# TG 12:0_14:0_18:1

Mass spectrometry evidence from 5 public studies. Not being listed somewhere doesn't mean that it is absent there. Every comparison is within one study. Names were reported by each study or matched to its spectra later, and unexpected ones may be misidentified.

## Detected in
blood plasma (Homo sapiens) | 1 study
skin (Mus musculus) | 1 study
milk (Mus musculus) | 1 study
backfat (Sus scrofa) | 1 study

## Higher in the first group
high-MUFA diet vs low-fat diet, both under cold exposure with calorie restriction [interscapular brown adipose tissue of mice]: 2.1-fold (n=5)